== Faecal metabolites of adult captive Amur tigers (negative-mode LC-MS) ==

Fresh faeces were collected from healthy adult Amur tigers (Panthera tigris altaica), aged 4 to 9 years, kept in zoos on a meat diet of chicken, beef and pork, with no antibiotics in the preceding three months. Methanol extracts were profiled by untargeted liquid chromatography–mass spectrometry in negative ionization mode. Faeces hold a mixture of host, dietary and gut-microbial products, and bile acids reaching the colon are converted by bacteria into secondary forms.

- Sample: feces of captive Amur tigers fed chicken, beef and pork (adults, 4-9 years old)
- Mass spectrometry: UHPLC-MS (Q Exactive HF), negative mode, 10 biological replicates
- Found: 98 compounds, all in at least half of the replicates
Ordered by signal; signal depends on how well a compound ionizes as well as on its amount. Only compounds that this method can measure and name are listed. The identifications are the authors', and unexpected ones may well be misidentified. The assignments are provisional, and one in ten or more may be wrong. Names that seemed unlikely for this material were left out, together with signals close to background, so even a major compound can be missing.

1. Deoxycholic acid
2. Lithocholic acid
3. Arachidonic acid
4. Dihomo-gamma-linolenic acid
5. Cholic acid
6. N-Acetylvaline
7. Inosine
8. Palmitic acid
9. Hypoxanthine
10. Hydrocinnamic acid
11. Tetradecanedioic acid
12. Pantothenic acid
13. Docosapentaenoic acid
14. N-Acetyltyrosine
15. Uridine
16. Docosahexaenoic acid
17. Phenyllactic acid
18. Azelaic acid
19. Isobutyrylglycine
20. N-Acetylalanine
21. Hexadecanedioic acid
22. Picolinic acid
23. Guanosine
24. 2'-Deoxyinosine
25. Uric acid
26. Taurolithocholic acid
27. Thymidine
28. Succinic acid
29. 4-Acetamidobutanoic acid
30. EPA
31. 3-Hydroxybutyric acid
32. Kynurenic acid
33. 4-Pyridoxic acid
34. Glutamic acid
35. Citrulline
36. Suberic acid
37. Quinolinic acid
38. Deoxyuridine
39. Glutaric acid
40. Ala-Leu
41. 4-Hydroxyphenylacetic acid
42. N-Acetylmethionine
43. Glyceric acid
44. Indoxyl sulfate
45. Xanthosine
46. Pentadecanoic acid
47. Gly-Leu
48. Imidazolelactic acid
49. Glutamine
50. Homovanillic acid
51. CAR 16:0
52. Stercobilin
53. 5-Hydroxyindoleacetic acid
54. Threonine
55. Capric acid
56. Dihydrocaffeic acid
57. SDMA
58. Gluconic acid
59. Indoleacrylic acid
60. CAR 2:0
61. N-Acetylglucosamine
62. Hippuric acid
63. Lysine
64. FA 13:0
65. 3-Aminoisobutyric acid
66. Ala-Gln
67. Aspartic acid
68. gamma-Glu-Leu
69. Ribose
70. 2-Aminoadipic acid
71. N-Acetylneuraminic acid
72. Serine
73. Pro-Gly
74. Allantoin
75. N-Acetylaspartic acid
76. Methionine sulfoxide
77. Threonic acid
78. Phe-Pro
79. 1-Methyladenosine
80. 2-Oxoglutaric acid
81. Bilirubin
82. 5-Hydroxylysine
83. Histidine
84. Adenosine
85. Deoxycytidine
86. Pro-Hyp
87. Anserine
88. Creatine
89. Arginine
90. 5'-Methylthioadenosine
91. Glu-Gln
92. Carnosine
93. Glu-Glu
94. Saccharopine
95. AMP
96. Orotic acid
97. Glycerol 3-phosphate
98. Glucosamine

Deoxycholic acid and lithocholic acid, the secondary bile acids made by gut bacteria through 7α-dehydroxylation, rank far above cholic acid, the primary precursor of deoxycholic acid. Long-chain polyunsaturated fatty acids such as arachidonic, dihomo-gamma-linolenic, docosapentaenoic and docosahexaenoic acids also rank high. Nucleosides and purine breakdown products, including inosine, hypoxanthine and uridine, also appear in the upper list.